## Metabolites in Streptococcus pneumoniae blood isolate 4559 (serotype 14) grown on glucose, GC-MS

These cells come from a serotype 14 Streptococcus pneumoniae strain isolated from blood. It was grown in chemically defined RPMI medium with 0.5% glucose and harvested at an OD600 of 0.25. Washed cell pellets were extracted in cold methanol/water, and the extracts were analysed by targeted GC-MS of derivatized metabolites.

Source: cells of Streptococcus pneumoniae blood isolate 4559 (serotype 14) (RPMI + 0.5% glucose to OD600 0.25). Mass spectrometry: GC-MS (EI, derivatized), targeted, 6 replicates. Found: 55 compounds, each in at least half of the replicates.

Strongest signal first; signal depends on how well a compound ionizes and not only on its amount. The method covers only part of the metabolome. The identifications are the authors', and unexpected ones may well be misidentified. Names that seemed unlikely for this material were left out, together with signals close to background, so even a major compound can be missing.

| molecule | found in |
| --- | --- |
| Aspartic acid | 6/6 |
| Alanine | 6/6 |
| Lactic acid | 6/6 |
| Leucine | 6/6 |
| Glycine | 6/6 |
| Nicotinamide | 6/6 |
| Valine | 6/6 |
| Glutamic acid | 6/6 |
| Ornithine | 6/6 |
| Glycerol 3-phosphate | 6/6 |
| Threonine | 6/6 |
| Isoleucine | 6/6 |
| 3-Phosphoglyceric acid | 6/6 |
| Uracil | 6/6 |
| Phenylalanine | 6/6 |
| Ribose 5-phosphate | 6/6 |
| Proline | 6/6 |
| Succinic acid | 6/6 |
| Serine | 6/6 |
| Myristic acid | 6/6 |
| Adenine | 6/6 |
| Uridine | 6/6 |
| Lauric acid | 6/6 |
| Hypoxanthine | 6/6 |
| Thymine | 6/6 |
| Putrescine | 6/6 |
| Asparagine | 6/6 |
| myo-Inositol | 6/6 |
| 2-Phosphoglyceric acid | 6/6 |
| Adenosine | 6/6 |
| Methionine | 6/6 |
| Maltose | 6/6 |
| Orotic acid | 6/6 |
| Sedoheptulose 7-phosphate | 6/6 |
| Nicotinic acid | 6/6 |
| Ethanolamine | 6/6 |
| Fumaric acid | 6/6 |
| Phosphoenolpyruvic acid | 6/6 |
| Arginine | 6/6 |
| Inosine | 6/6 |
| Cysteine | 6/6 |
| Fructose | 6/6 |
| Guanine | 6/6 |
| Pyruvic acid | 6/6 |
| Thymidine | 6/6 |
| Ribose | 6/6 |
| Ribitol | 6/6 |
| Homoserine | 6/6 |
| Dihydroorotic acid | 6/6 |
| 2-Oxoglutaric acid | 6/6 |
| Citric acid | 6/6 |
| Glutamine | 6/6 |
| 6-Phosphogluconic acid | 5/6 |
| Malic acid | 5/6 |
| Phosphoethanolamine | 6/6 |

Aspartic acid heads the list, followed by alanine and lactic acid. Nicotinamide, glutamic acid and ornithine also rank high. Ornithine in pneumococci can arise from arginine catabolism through the arginine deiminase pathway.